**Black tea versus green tea made from the same Camellia sinensis leaves: metabolite differences**

Leaves of the Fuding Dabaicha tea cultivar were processed into green tea, which is briefly withered and heat-fixed so that oxidative enzymes are inactivated, and into black tea, which is withered, rolled and fermented so that catechins are oxidized. Hot-water extracts of the two teas were compared by untargeted LC-MS in positive ion mode.

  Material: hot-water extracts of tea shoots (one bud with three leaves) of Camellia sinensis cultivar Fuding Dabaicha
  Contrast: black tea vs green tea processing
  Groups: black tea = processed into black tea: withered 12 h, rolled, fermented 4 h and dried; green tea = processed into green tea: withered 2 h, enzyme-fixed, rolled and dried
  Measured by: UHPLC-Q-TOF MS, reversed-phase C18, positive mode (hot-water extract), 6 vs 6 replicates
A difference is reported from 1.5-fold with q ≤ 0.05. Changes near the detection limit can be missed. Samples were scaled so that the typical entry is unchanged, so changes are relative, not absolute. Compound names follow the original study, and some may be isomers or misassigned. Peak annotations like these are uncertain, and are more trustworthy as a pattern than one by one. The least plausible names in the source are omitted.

Of 74 compounds compared, 13 were higher and 22 lower in “black tea” than in “green tea”.

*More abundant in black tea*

| molecule | fold | q |
| --- | --- | --- |
| Theasinensin A | 58x | 8e-06 |
| Theaflavin (tentative) | 35x | 4e-07 |
| N-(1-Deoxy-1-fructosyl)leucine | 15x | 3e-08 |
| Proline (tentative) | 4.4x | 2e-05 |
| Valine (tentative) | 4.3x | 7e-07 |
| Leucine (tentative) | 4.1x | 3e-08 |
| Lysine (tentative) | 3.7x | 2e-08 |
| Tyrosine (tentative) | 3.7x | 2e-08 |
| Phenylalanine (tentative) | 3.4x | 2e-08 |
| Isoleucine (tentative) | 3.4x | 2e-08 |
| Guanosine (tentative) | 3.2x | 2e-08 |
| Theanine glucoside | 1.7x | 1e-07 |
| Tryptophan (tentative) | 1.5x | 2e-07 |

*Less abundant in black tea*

| molecule | fold | q |
| --- | --- | --- |
| Gallocatechin gallate (tentative) | 83x | 2e-07 |
| Epigallocatechin (tentative) | 42x | 3e-05 |
| Gallocatechin (tentative) | 41x | 8e-08 |
| Theasinensin F | 19x | 3e-07 |
| Procyanidin B3 | 14x | 6e-07 |
| Quercetin triglucoside | 6.8x | 5e-07 |
| Procyanidin B5 | 6.6x | 7e-08 |
| Epigallocatechin gallate (tentative) | 5.3x | 0.0001 |
| Epicatechin 3-glucoside | 5x | 1e-06 |
| Myricetin 3-glucoside | 5x | 4e-07 |
| Myricetin 3-galactoside (tentative) | 4.9x | 2e-07 |
| Procyanidin B2 (tentative) | 4.7x | 5e-08 |
| Epicatechin (tentative) | 4.5x | 2e-08 |
| Catechin (tentative) | 4.5x | 2e-08 |
| Procyanidin B1 (tentative) | 4.3x | 4e-06 |
| Benzyl beta-primeveroside | 4.2x | 4e-05 |
| ADP | 2.8x | 0.0002 |
| Galloyl glucose | 2.5x | 3e-06 |
| Cryptochlorogenic acid | 1.9x | 0.0001 |
| Epicatechin 3-O-(3-O-methylgallate) | 1.9x | 5e-05 |
| Glycerophosphocholine | 1.7x | 0.002 |
| Epicatechin gallate (tentative) | 1.7x | 0.0001 |

Black tea gains theaflavin and theasinensin A and loses much of its monomeric catechins and procyanidins, with gallocatechin gallate, epigallocatechin and gallocatechin down more than 40-fold. Several free amino acids, such as proline, valine and leucine, and the Amadori compound N-(1-deoxy-1-fructosyl)leucine are also higher in black tea.